## Metabolites identified in human serum across Sasang constitution types (UPLC-Q-TOF MS, negative mode)

Blood serum was collected from participants classified into three constitution types (So-Yang, So-Eum and Tae-Eum) of Sasang medicine, a Korean traditional system that sorts people by body type and temperament. The serum was deproteinized with methanol-ethanol and profiled by reversed-phase liquid chromatography with quadrupole time-of-flight mass spectrometry. This list gives the names the study reported as identified across all samples together, without amounts.

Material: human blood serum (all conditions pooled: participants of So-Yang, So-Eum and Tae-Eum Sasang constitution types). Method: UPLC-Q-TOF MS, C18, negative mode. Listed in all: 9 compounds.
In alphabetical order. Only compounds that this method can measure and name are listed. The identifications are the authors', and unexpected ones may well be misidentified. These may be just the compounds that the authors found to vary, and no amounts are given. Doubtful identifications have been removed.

Dihydroxycholanoic acid
LPC 18:1
LPC 18:2
LPC 20:2
LPC 20:3
LPC 20:4
LPC 20:5
PC 16:0_20:4
PC 36:4

Most of the names are lysophosphatidylcholines carrying mono- or polyunsaturated fatty acids, along with arachidonate-containing phosphatidylcholine, all of which are normal constituents of serum. The dihydroxycholanoic acid could be any of several isomeric bile acids, such as deoxycholic, chenodeoxycholic or ursodeoxycholic acid, which mass alone does not separate. PC 36:4 may be the same species as PC 16:0_20:4 or a separate isomer.